# Belgian endive chicons of variety Vintor: forcing at 21 °C versus 11 °C for three weeks

Chicons of the Belgian endive (Cichorium intybus) variety Vintor were grown by forcing roots in darkness for three weeks at about 21 °C or 11 °C, and their inner leaves were extracted in mildly acidified water. The bitter sesquiterpene lactones of chicory, such as lactucin and lactucopicrin, occur free, as 15-glycosides, or as 15-oxalyl esters.

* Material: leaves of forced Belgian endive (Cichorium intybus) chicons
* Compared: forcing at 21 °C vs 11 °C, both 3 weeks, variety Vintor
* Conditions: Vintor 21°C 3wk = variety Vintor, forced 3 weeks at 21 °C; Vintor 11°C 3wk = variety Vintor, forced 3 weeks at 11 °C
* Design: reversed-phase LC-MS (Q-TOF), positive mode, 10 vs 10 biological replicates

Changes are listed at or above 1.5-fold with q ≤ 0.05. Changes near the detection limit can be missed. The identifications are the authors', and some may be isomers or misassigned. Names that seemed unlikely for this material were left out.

Of 17 compounds tested, 4 were higher and 3 lower in “Vintor 21°C 3wk” than in “Vintor 11°C 3wk”.

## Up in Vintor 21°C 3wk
* 1,3-Dicaffeoylquinic acid; 3.8-fold, 10/10 agree
* Lactucopicrin; 2.3-fold, 10/10 agree
* Lactucin; 1.9-fold, 9/10 agree
* 11,13-Dihydrolactucopicrin 15-oxalate; 1.7-fold, 10/10 agree

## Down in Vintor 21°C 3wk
* 8-Deoxylactucin 15-glycoside; 3.9-fold, 6/6 agree
* Tryptophan; 2-fold, 10/10 agree
* Chlorogenic acid; 1.6-fold, 8/9 agree

Warmer forcing raises free lactucopicrin and lactucin and the 15-oxalate of 11,13-dihydrolactucopicrin, while 8-deoxylactucin 15-glycoside falls nearly fourfold. Tryptophan and chlorogenic acid are lower at the higher temperature. The dicaffeoylquinic acid rises most, but its exact isomer is tentative.